TG 20:5_34:2

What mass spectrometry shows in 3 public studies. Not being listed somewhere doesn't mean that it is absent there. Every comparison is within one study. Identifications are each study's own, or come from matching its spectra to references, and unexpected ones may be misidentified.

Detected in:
• blood serum (Homo sapiens) | 1 study
• blood plasma (Homo sapiens) | 1 study
• EO771 cells (Mus musculus) | 1 study

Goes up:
• mouse EO771 breast cancer cells; palmitoleic acid (5 µM, 2 days) vs DMSO: 18× (n=3)